**Metabolites detected directly on cervicovaginal swabs from pregnant women without cerclage who delivered at term (DESI-MS, negative ion mode)**

Cervicovaginal fluid was swabbed from the posterior fornix of pregnant women in UK cohorts recruited in London and Edinburgh, which included women with and without risk factors for preterm birth. These swabs were taken at up to five time points between 8 and 37 weeks of gestation from women who had no cervical cerclage at the time of sampling and went on to deliver at term. The swabs were analysed without extraction by desorption electrospray ionisation mass spectrometry (DESI-MS), which sprays charged solvent droplets onto the rotating swab and ionises molecules straight from its surface. The vaginal metabolome reflects both host secretions and the resident microbiota, usually dominated by Lactobacillus species in pregnancy.

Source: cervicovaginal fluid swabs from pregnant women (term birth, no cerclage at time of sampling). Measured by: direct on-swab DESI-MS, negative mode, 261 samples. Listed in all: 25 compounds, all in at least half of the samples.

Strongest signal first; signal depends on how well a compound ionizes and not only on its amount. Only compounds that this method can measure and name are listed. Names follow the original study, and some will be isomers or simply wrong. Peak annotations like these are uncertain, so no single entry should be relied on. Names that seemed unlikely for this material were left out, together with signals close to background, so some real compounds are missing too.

Rank	Compound	Found in
1	Stearic acid	261/261
2	Oleic acid	261/261
3	LPE 18:1	247/261
4	Glutamic acid	256/261
5	Linoleic acid	257/261
6	PS 18:0_18:1	239/261
7	Pyroglutamic acid	251/261
8	Glutamine	242/261
9	PS 16:0_18:1	221/261
10	Leucine	236/261
11	LPE 18:2	215/261
12	Phenyllactic acid	181/261
13	Val-Ala	206/261
14	LPE 16:1	191/261
15	PG 18:1_18:2	207/261
16	Lignoceric acid	181/261
17	FA 20:1	192/261
18	Aspartic acid	182/261
19	LPE 20:4	177/261
20	Phenylalanine	182/261
21	Leu-Ala	159/261
22	Leu-Thr	152/261
23	gamma-Glu-Leu	141/261
24	Arachidic acid	144/261
25	Gly-Phe	133/261

Free long-chain fatty acids, above all stearic and oleic acid, lead the list. They are followed by lysophosphatidylethanolamines, phosphatidylserines, amino acids such as glutamate and glutamine, and short dipeptides. Phenyllactic acid is a known product of lactobacilli. Because DESI-MS has no chromatographic separation and compounds ionise with very different efficiencies, the ranking reflects detectability as much as amount. Names are assigned mainly by accurate mass, supported by MS/MS for some. The replicates include repeat swabs taken from the same women at different points in pregnancy.